3-Methyluric acid

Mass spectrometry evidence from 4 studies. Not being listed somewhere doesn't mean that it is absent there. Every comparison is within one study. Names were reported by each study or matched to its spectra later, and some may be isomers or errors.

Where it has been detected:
- feces (Homo sapiens); 1 study
- blood serum (Homo sapiens); 1 study
- urine (Homo sapiens); 1 study

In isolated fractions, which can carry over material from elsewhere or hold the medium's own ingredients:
- urine, extracellular vesicles (Homo sapiens); 1 study

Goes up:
- stool of human infants vs stool of postpartum mothers | infants vs their mothers, 3 months postpartum | 19× (n=41)